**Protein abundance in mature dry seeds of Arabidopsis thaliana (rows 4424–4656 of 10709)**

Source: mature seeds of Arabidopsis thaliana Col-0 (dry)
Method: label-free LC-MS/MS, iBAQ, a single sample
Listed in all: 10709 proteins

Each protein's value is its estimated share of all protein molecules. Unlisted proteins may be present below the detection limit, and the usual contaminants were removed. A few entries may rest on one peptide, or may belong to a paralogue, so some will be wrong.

4424. Apoptosis inhibitory protein 5 (API5) (At1g29030) [6.8 ppm]
4425. NEDD8-activating enzyme E1 regulatory subunit AXL (AXL1) [6.8 ppm]
4426. ATRPC14 [6.8 ppm]
4427. Replication protein A 14 kDa subunit B (RPA3B) [6.8 ppm]
4428. Protein LAZ1 homolog 2 (At1g23070) [6.8 ppm]
4429. At5g52190 (At5g52190) [6.8 ppm]
4430. Aminopeptidase (DUF3754) (At3g19340) [6.8 ppm]
4431. Protein CHAPERONE-LIKE PROTEIN OF POR1, chloroplastic (CPP1) [6.7 ppm]
4432. ELF9 [6.7 ppm]
4433. COP9 signalosome complex subunit 8 (CSN8) [6.7 ppm]
4434. Putative protease Do-like 14 (DEGP14) [6.7 ppm]
4435. Cytokinin riboside 5'-monophosphate phosphoribohydrolase LOG8 (LOG8) [6.7 ppm]
4436. Expansin-B1 (EXPB1) [6.7 ppm]
4437. Transportin MOS14 (MOS14) [6.7 ppm]
4438. SNF1-related protein kinase regulatory subunit gamma-like PV42b (PV42B) [6.7 ppm]
4439. Phosphopantothenate--cysteine ligase 1 (PPCS1) [6.7 ppm]
4440. 1,4-alpha-glucan-branching enzyme 2-2, chloroplastic/amyloplastic (SBE2.2) [6.7 ppm]
4441. Vacuolar sorting protein 18 (VPS18) [6.7 ppm]
4442. 26S proteasome non-ATPase regulatory subunit 3 homolog B (RPN3B) [6.7 ppm]
4443. Serine/arginine-rich splicing factor RS2Z32 (RS2Z32) [6.7 ppm]
4444. Vesicle-associated protein 4-2 (PVA42) [6.7 ppm]
4445. ATP-dependent 6-phosphofructokinase 4, chloroplastic (PFK4) [6.7 ppm]
4446. Gamma carbonic anhydrase-like 2, mitochondrial (GAMMACAL2) [6.7 ppm]
4447. CYP81D8 [6.7 ppm]
4448. Diacylglycerol O-acyltransferase 1 (DGAT1) [6.7 ppm]
4449. V-type proton ATPase subunit E3 (VHA-E3) [6.7 ppm]
4450. sks10 [6.7 ppm]
4451. Protein ENDOPLASMIC RETICULUM-ARRESTED PEN3 (EAP3) [6.7 ppm]
4452. P-loop containing nucleoside triphosphate hydrolases superfamily protein (At4g28000) [6.7 ppm]
4453. AT1G34350 [6.7 ppm]
4454. Endoglucanase 25 (KOR) [6.7 ppm]
4455. Protein TIC 214 (TIC214) [6.7 ppm]
4456. Diphosphomevalonate decarboxylase MVD2, peroxisomal (MVD2) [6.7 ppm]
4457. Immune-associated nucleotide-binding protein 13 (IAN13) [6.7 ppm]
4458. Long chain acyl-CoA synthetase 1 (LACS1) [6.7 ppm]
4459. Phosphatidate cytidylyltransferase 2 (CDS2) [6.6 ppm]
4460. Chaperone protein dnaJ A6, chloroplastic (DJA6) [6.6 ppm]
4461. AT1G72040 [6.6 ppm]
4462. ATEXO70D2 [6.6 ppm]
4463. Serine/threonine protein phosphatase 2A 55 kDa regulatory subunit B beta isoform (PP2AB2) [6.6 ppm]
4464. AT3g54680/T5N23_40 (At3g54680) [6.6 ppm]
4465. Ribosomal RNA-processing protein 43 (At1g60080) [6.6 ppm]
4466. Intermediate cleaving peptidase 55, mitochondrial (ICP55) [6.6 ppm]
4467. AT3G50590 [6.6 ppm]
4468. Precursor of elicitor peptide 1 (PROPEP1) [6.6 ppm]
4469. RNA polymerase II transcriptional coactivator KIWI (KIWI) [6.6 ppm]
4470. Tubulin-folding cofactor E (TFCE) [6.6 ppm]
4471. Glycoside hydrolase family 19 catalytic domain-containing protein (At4g01700) [6.6 ppm]
4472. BAG family molecular chaperone regulator 6 (BAG6) [6.6 ppm]
4473. Peroxidase 70 (PER70) [6.6 ppm]
4474. Glycerophosphodiester phosphodiesterase GDPDL1 (GDPDL1) [6.6 ppm]
4475. Alpha/beta-Hydrolases superfamily protein (At1g74280) [6.6 ppm]
4476. Alpha/beta-Hydrolases superfamily protein (At5g18630) [6.6 ppm]
4477. AT5G01430 [6.6 ppm]
4478. Phospholipase SGR2 (SGR2) [6.6 ppm]
4479. Emb2004 (At1g10510) [6.6 ppm]
4480. RNA cytidine acetyltransferase 2 (At3g57940) [6.6 ppm]
4481. (thale cress) hypothetical protein (At5g58640) [6.6 ppm]
4482. W2 domain-containing protein (At1g65220) [6.6 ppm]
4483. Transcription initiation factor TFIID subunit 15b (TAF15B) [6.6 ppm]
4484. Abscisic acid receptor PYL5 (PYL5) [6.6 ppm]
4485. AT4G17100 [6.6 ppm]
4486. Polyadenylate-binding protein-interacting protein 4 (CID4) [6.6 ppm]
4487. Histone-lysine N-methyltransferase ATXR7 (ATXR7) [6.6 ppm]
4488. Conserved oligomeric Golgi complex subunit 2 (COG2) [6.6 ppm]
4489. Probable methyltransferase PMT26 (At5g64030) [6.6 ppm]
4490. Sterol 14-demethylase (CYP51G1) [6.6 ppm]
4491. Conserved oligomeric Golgi complex subunit 4 (COG4) [6.6 ppm]
4492. Protein GET4 (MDC12.19) [6.5 ppm]
4493. Protein KINASE OF THE OUTER CHLOROPLAST MEMBRANE 1 (KOC1) [6.5 ppm]
4494. Probable xyloglucan endotransglucosylase/hydrolase protein 6 (XTH6) [6.5 ppm]
4495. Peptidyl-prolyl cis-trans isomerase FKBP18, chloroplastic (FKBP18) [6.5 ppm]
4496. ATP-citrate synthase alpha chain protein 2 (ACLA-2) [6.5 ppm]
4497. Serine/threonine-protein kinase BSK8 (BSK8) [6.5 ppm]
4498. Peptide deformylase 1A, chloroplastic/mitochondrial (PDF1A) [6.5 ppm]
4499. Small ribosomal subunit protein mS47 (At4g31810) [6.5 ppm]
4500. FAD synthase (At5g03430) [6.5 ppm]
4501. AIG2-like protein C (AIG2LC) [6.5 ppm]
4502. Conserved oligomeric Golgi complex subunit 5 (COG5) [6.5 ppm]
4503. Cytochrome c oxidase subunit 1 (COX1) [6.5 ppm]
4504. F20P5.9 protein (At1g70190) [6.5 ppm]
4505. AT1G25260 [6.5 ppm]
4506. Late embryogenesis abundant protein At1g64065 (At1g64065) [6.5 ppm]
4507. Probable protein phosphatase 2C 62 (At4g33500) [6.5 ppm]
4508. Prefoldin chaperone subunit family protein (At1g26660) [6.5 ppm]
4509. AT2G23300 [6.5 ppm]
4510. PLAC8 family protein (At1g63830) [6.5 ppm]
4511. Non-specific lipid transfer protein GPI-anchored 12 (LTPG12) [6.5 ppm]
4512. Protein BUNDLE SHEATH DEFECTIVE 2, chloroplastic (BSD2) [6.5 ppm]
4513. Nuclear pore complex protein NUP96 (NUP96) [6.5 ppm]
4514. Probable beta-1,3-galactosyltransferase 12 (B3GALT12) [6.5 ppm]
4515. Cytochrome P450 71A19 (CYP71A19) [6.5 ppm]
4516. Serine carboxypeptidase-like 31 (SCPL31) [6.5 ppm]
4517. ASI1-immunoprecipitated protein 3 (AIPP3) [6.5 ppm]
4518. 18S rRNA aminocarboxypropyltransferase (At5g10070) [6.5 ppm]
4519. Plasmodesmata-located protein 1 (PDLP1) [6.5 ppm]
4520. Serine/threonine-protein phosphatase PP1 isozyme 2 (TOPP2) [6.5 ppm]
4521. LYR motif-containing protein At3g19508 (At3g19508) [6.5 ppm]
4522. Probable purine permease 5 (PUP5) [6.4 ppm]
4523. PH domain-containing protein (At5g05710) [6.4 ppm]
4524. Protein TRIGALACTOSYLDIACYLGLYCEROL 1, chloroplastic (TGD1) [6.4 ppm]
4525. Glutathione S-transferase U3 (GSTU3) [6.4 ppm]
4526. (thale cress) hypothetical protein (At5g46620) [6.4 ppm]
4527. Transcription initiation factor TFIID subunit 4b (TAF4B) [6.4 ppm]
4528. Zinc transporter 4, chloroplastic (ZIP4) [6.4 ppm]
4529. Beta-amylase 2, chloroplastic (BAM2) [6.4 ppm]
4530. CTEXP (At2g40730) [6.4 ppm]
4531. BRISC and BRCA1-A complex member 1 (At4g32960) [6.4 ppm]
4532. IAA-alanine resistance protein 1 (IAR1) [6.4 ppm]
4533. PX domain-containing protein EREL1 (EREL1) [6.4 ppm]
4534. Cysteine sulfinate desulfinase/cysteine desulfurase and related enzymes (At2g43945) [6.4 ppm]
4535. Methyl-CpG-binding domain-containing protein 1 (MBD1) [6.4 ppm]
4536. E3 ubiquitin ligase BIG BROTHER-related (BBR) [6.4 ppm]
4537. G patch domain protein (At5g59050) [6.4 ppm]
4538. Probable sucrose-phosphate synthase 2 (SPS2) [6.4 ppm]
4539. FAD/NAD(P)-binding oxidoreductase family protein (At1g56000) [6.4 ppm]
4540. Probable transmembrane GTPase FZO-like, chloroplastic (FZL) [6.4 ppm]
4541. SWI/SNF complex subunit SWI3B (SWI3B) [6.4 ppm]
4542. Low-specificity L-threonine aldolase 1 (THA1) [6.4 ppm]
4543. Mitochondrial pyruvate carrier 3 (MPC3) [6.4 ppm]
4544. BAG family molecular chaperone regulator 8, chloroplastic (BAG1) [6.4 ppm]
4545. UDP-glycosyltransferase 76E11 (UGT76E11) [6.4 ppm]
4546. At4g34412 (At4g34412) [6.4 ppm]
4547. Polyadenylate-binding protein RBP47C (RBP47C) [6.4 ppm]
4548. exoribonuclease II (At5g48350) [6.4 ppm]
4549. Auxin transport protein BIG (BIG) [6.4 ppm]
4550. AT-hook motif nuclear-localized protein 14 (AHL14) [6.3 ppm]
4551. Vacuolar protein sorting 55 (VPS55) family protein (At3g11530) [6.3 ppm]
4552. Protein kinase superfamily protein (At5g24970) [6.3 ppm]
4553. Oxysterol-binding protein-related protein 3B (ORP3B) [6.3 ppm]
4554. Clathrin interactor EPSIN 2 (EPSIN2) [6.3 ppm]
4555. Potassium transporter 7 (POT7) [6.3 ppm]
4556. Germin-like protein subfamily 1 member 14 (At5g39110) [6.3 ppm]
4557. PP2A regulatory subunit TAP46 (TAP46) [6.3 ppm]
4558. Serine/threonine-protein kinase TOR (TOR) [6.3 ppm]
4559. Isoamylase 1, chloroplastic (ISA1) [6.3 ppm]
4560. NADH dehydrogenase [ubiquinone] iron-sulfur protein 5-B (At3g62790) [6.3 ppm]
4561. Cystathionine gamma-synthase 1, chloroplastic (CGS1) [6.3 ppm]
4562. Rhodanese-like domain-containing protein 10 (STR10) [6.3 ppm]
4563. Zinc finger CCCH domain-containing protein 19 (NERD) [6.3 ppm]
4564. Beta-galactosidase 7 (BGAL7) [6.3 ppm]
4565. Glutathione S-transferase L2, chloroplastic (GSTL2) [6.3 ppm]
4566. Aspartate--tRNA ligase, chloroplastic/mitochondrial (At4g33760) [6.3 ppm]
4567. peptidylprolyl isomerase (At2g30695) [6.3 ppm]
4568. Sister chromatid cohesion protein PDS5 homolog D (PDS5D) [6.3 ppm]
4569. Aquaporin PIP1-1 (PIP1-1) [6.3 ppm]
4570. Homeobox-leucine zipper protein ATHB-9 (ATHB-9) [6.2 ppm]
4571. Serine/threonine-protein phosphatase PP-X isozyme 1 (PPX1) [6.2 ppm]
4572. Alpha-glucan water dikinase 1, chloroplastic (GWD1) [6.2 ppm]
4573. Nucleoporin-like protein (At5g20200) [6.2 ppm]
4574. La-related protein 6B (LARP6B) [6.2 ppm]
4575. Transducin/WD40 repeat-like superfamily protein (At3g45620) [6.2 ppm]
4576. Peroxidase 51 (PER51) [6.2 ppm]
4577. Inactive beta-amylase 4, chloroplastic (BAM4) [6.2 ppm]
4578. At1g74860 (At1g74860) [6.2 ppm]
4579. Protein TIC 56, chloroplastic (TIC56) [6.2 ppm]
4580. Iron-sulfur assembly protein IscA-like 2, mitochondrial (At5g03905) [6.2 ppm]
4581. Zinc finger CCCH domain-containing protein 2 (TZF4) [6.2 ppm]
4582. Ran-binding protein M homolog (RANBPM) [6.2 ppm]
4583. Ras-related protein RABA2a (RABA2A) [6.2 ppm]
4584. non-specific serine/threonine protein kinase (At1g56145) [6.2 ppm]
4585. Uncharacterized protein AT4g31360 (At4g31360) [6.2 ppm]
4586. Nudix hydrolase 15, mitochondrial (NUDT15) [6.2 ppm]
4587. Copper ion binding protein (At4g32610) [6.2 ppm]
4588. AAA+ ATPase domain-containing protein (At5g16930) [6.2 ppm]
4589. AT5G48650 [6.2 ppm]
4590. (thale cress) hypothetical protein (At1g52820) [6.2 ppm]
4591. Protein S-acyltransferase 24 (PAT24) [6.2 ppm]
4592. RING-type E3 ubiquitin transferase (At1g52780) [6.2 ppm]
4593. Inter-alpha-trypsin inhibitor heavy chain-like protein (At1g19110) [6.2 ppm]
4594. Berberine bridge enzyme-like 1 (SEC1A) [6.2 ppm]
4595. Replication protein A 32 kDa subunit A (RPA2A) [6.2 ppm]
4596. GDSL esterase/lipase At2g03980 (At2g03980) [6.2 ppm]
4597. Alcohol dehydrogenase transcription factor Myb/SANT-like family protein (At2g44730) [6.2 ppm]
4598. Serine/threonine-protein phosphatase PP1 isozyme 1 (TOPP1) [6.2 ppm]
4599. Mitochondrial fission 1 protein B (FIS1B) [6.2 ppm]
4600. AT4G36530 protein (At4g36530) [6.2 ppm]
4601. Acireductone dioxygenase 4 (ARD4) [6.2 ppm]
4602. SNAP25 homologous protein SNAP33 (SNAP33) [6.2 ppm]
4603. Protein-ribulosamine 3-kinase, chloroplastic (At3g61080) [6.2 ppm]
4604. Small ribosomal subunit protein mS29 (At1g16870) [6.1 ppm]
4605. Arabinosyltransferase XEG113 (XEG113) [6.1 ppm]
4606. Signal peptide peptidase-like 3 (SPPL3) [6.1 ppm]
4607. Mitochondrial ATP-independent inner membrane protease subunit 2 (IMP1B) [6.1 ppm]
4608. Protein VASCULAR ASSOCIATED DEATH 1, chloroplastic (VAD1) [6.1 ppm]
4609. Probable pectate lyase 18 (At4g24780) [6.1 ppm]
4610. AAA+ ATPase domain-containing protein (At3g03060) [6.1 ppm]
4611. Arginine-glutamic acid dipeptide repeat protein (At2g47820) [6.1 ppm]
4612. Peroxidase 39 (PER39) [6.1 ppm]
4613. Endoplasmic reticulum transmembrane protein (At1g11905) [6.1 ppm]
4614. Cell division protein FtsY homolog, chloroplastic (CPFTSY) [6.1 ppm]
4615. Pre-mRNA-splicing factor 38 (PRP38) [6.1 ppm]
4616. DNA-damage-repair/toleration protein 111 (DRT111) [6.1 ppm]
4617. Small ribosomal subunit protein mS79 (rPPR3b) (At3g13160) [6.1 ppm]
4618. Nuclear transcription factor Y subunit A-7 (NFYA7) [6.1 ppm]
4619. Beta-fructofuranosidase, insoluble isoenzyme CWINV3 (CWINV3) [6.1 ppm]
4620. ZCW7 (At1g59600) [6.1 ppm]
4621. Metacaspase-1 (AMC1) [6.1 ppm]
4622. Alpha-1,2-mannosyltransferase ALG9 (ALG9) [6.1 ppm]
4623. Glycolate oxidase 3 (GLO5) [6.1 ppm]
4624. Protein EARLY RESPONSIVE TO DEHYDRATION 15 (ERD15) [6.1 ppm]
4625. Nuclear pore complex protein NUP50B (NUP50B) [6.1 ppm]
4626. SH3 domain-containing protein 3 (SH3P3) [6.1 ppm]
4627. DNA polymerase lambda (POLL) [6.1 ppm]
4628. Transcription factor TGA6 (TGA6) [6.1 ppm]
4629. Calcineurin B-like protein 3 (CBL3) [6.1 ppm]
4630. Probable inactive shikimate kinase like 1, chloroplastic (SKL1) [6 ppm]
4631. Protein translocase subunit SECA1, chloroplastic (SECA1) [6 ppm]
4632. Tetratricopeptide repeat (TPR)-like superfamily protein (At5g02590) [6 ppm]
4633. Nucleobase-ascorbate transporter 6 (NAT6) [6 ppm]
4634. Abscisic-aldehyde oxidase (AAO3) [6 ppm]
4635. Autophagy protein 5 (ATG5) [6 ppm]
4636. BSD domain-containing protein (At1g26300) [6 ppm]
4637. GDSL esterase/lipase At1g09390 (At1g09390) [6 ppm]
4638. Acyl-CoA N-acyltransferases (NAT) superfamily protein (At5g11340) [6 ppm]
4639. Peroxisomal OPC-8:0-CoA ligase 1 (4CLL5) [6 ppm]
4640. DNAJ heat shock N-terminal domain-containing protein (At1g18700) [6 ppm]
4641. Mitogen-activated protein kinase 12 (MPK12) [6 ppm]
4642. 1-aminocyclopropane-1-carboxylate oxidase homolog 12 (At5g59540) [6 ppm]
4643. Laccase-12 (LAC12) [6 ppm]
4644. HAT transposon superfamily protein (At3g13020) [6 ppm]
4645. Mitochondrial import receptor subunit TOM7-1 (TOM7-1) [6 ppm]
4646. AP-5 complex subunit zeta-1 (At3g15160) [6 ppm]
4647. DEAD-box ATP-dependent RNA helicase 40 (RH40) [6 ppm]
4648. AP-2 complex subunit sigma (AP17) [6 ppm]
4649. Syntaxin-43 (SYP43) [6 ppm]
4650. Ubiquitin-conjugating enzyme E2 27 (UBC27) [6 ppm]
4651. COBRA-like protein 2 (COBL2) [6 ppm]
4652. ADP-ribosylation factor GTPase-activating protein AGD12 (AGD12) [6 ppm]
4653. Glucan endo-1,3-beta-glucosidase 9 (At5g58480) [6 ppm]
4654. Uncharacterized Rho GTPase-activating protein At5g61530 (At5g61530) [6 ppm]
4655. At4g33625 (At4g33625) [5.9 ppm]
4656. Protein REDUCED CHLOROPLAST COVERAGE 2 (REC2) [5.9 ppm]